# Metabolites detected in positive ion mode in cured tobacco leaf powder, untreated and after enzyme–bacterium fermentation

Powdered cured leaves of the tobacco cultivar KRK26 were either left untreated or pretreated with amylase and fermented with Cytobacillus oceanisediminis C4, a strategy intended to improve the flavour of heat-not-burn tobacco. Extracts were analysed by widely targeted LC-MS/MS using multiple reaction monitoring, and this list gives the compounds recorded in positive ion mode across both kinds of powder.

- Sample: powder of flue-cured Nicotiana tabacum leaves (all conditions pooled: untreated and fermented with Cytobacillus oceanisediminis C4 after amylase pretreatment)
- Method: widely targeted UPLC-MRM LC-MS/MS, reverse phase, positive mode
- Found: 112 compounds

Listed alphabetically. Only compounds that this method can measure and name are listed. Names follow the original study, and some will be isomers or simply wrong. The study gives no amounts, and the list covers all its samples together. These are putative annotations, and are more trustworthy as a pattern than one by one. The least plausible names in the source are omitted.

- 2-Aminoadipic acid
- 2-Methoxy-4-vinylphenol
- 3-(3'-Hydroxybutyl)-2,4,4-trimethylcyclohexa-2,5-dienone
- 3-Hydroxy-7,8-didehydro-beta-ionol 9-O-glucoside
- 3-O-Feruloylquinic acid
- 4-Hydroxycinnamic acid
- 5'-Methylthioadenosine
- 5-Hydroxymethylfurfural
- 6,9-Dihydroxy-7-megastigmen-3-one
- Adenine
- Adenosine
- Agmatine
- Ala-Phe
- Anatabine
- Anthranilic acid
- Arginine
- Asn-Ile
- Asn-Leu
- Asp-Phe
- Aspartic acid
- Astragalin
- Benzoic acid
- beta-Ionone
- Bis(caffeoyl)spermidine
- Blumenol A
- Blumenol C
- Cadaverine
- Choline
- Cinnamic acid
- Cotinine
- Cyclo(Leu-Pro) (tentative)
- Cyclo(Phe-Pro) (tentative)
- Cytidine
- Cytosine
- Dehydroanabasine
- Dihydroactinidiolide
- Esculetin
- Feruloylputrescine
- GABA
- Glutamine
- Glycerophosphocholine
- GMP
- Guanine
- Guanosine
- Histidine
- Hypoxanthine
- Indole-3-acetic acid
- Inosine
- Isoleucine (tentative)
- Isoquercitrin (tentative)
- Jasmonic acid
- Leucine (tentative)
- Loliolide
- LPC 14:0
- LPC 16:0
- LPC 18:0
- LPC 18:1
- LPC 18:2
- LPC 18:3 (tentative)
- LPE 16:0 (tentative)
- LPE 18:0
- LPE 18:1 (tentative)
- LPE 18:2 (tentative)
- LPE 18:3 (tentative)
- Lysine
- MG 16:0
- MG 18:1
- MG 18:2 (tentative)
- MG 18:3 (tentative)
- Moupinamide
- Myosmine
- N-Acetylputrescine
- N-Feruloyltyramine
- N-p-Coumaroyltyramine
- Nicosesquiterpene A
- Nicosesquiterpene E
- Nicotabacoside F
- Nicotabalactonecoside
- Nicotinamide
- Nicotine
- Nicotinic acid
- Nicotyrine
- Nornicotine
- Pantothenic acid
- Paprazine
- Phe-Ala
- Phe-Ile
- Phe-Ser
- Phe-Thr
- Phenylalanine
- Phosphocholine
- Phytosphingosine
- Pro-Phe
- Proline
- Putrescine
- Pyridoxal
- Pyridoxine
- Quercetin
- Riboflavin
- Rutin (tentative)
- Scopoletin
- Scopolin
- Serine
- Solanone
- Spermidine
- Spermine
- Trigonelline
- Tryptophan
- Tyrosine
- Val-Leu
- Val-Phe
- Vomifoliol

Pyridine alkaloids characteristic of tobacco appear, including nicotine, nornicotine, anatabine, myosmine, nicotyrine and cotinine, alongside carotenoid-derived aroma compounds such as beta-ionone, dihydroactinidiolide, loliolide and the blumenols, and the cembranoid-derived solanone. Hydroxycinnamoyl amides of polyamines and tyramine (feruloylputrescine, N-feruloyltyramine, bis(caffeoyl)spermidine) and a range of lysophospholipids and dipeptides also appear. Moupinamide and paprazine are common synonyms for feruloyl- and coumaroyltyramine, so those pairs may refer to the same structures.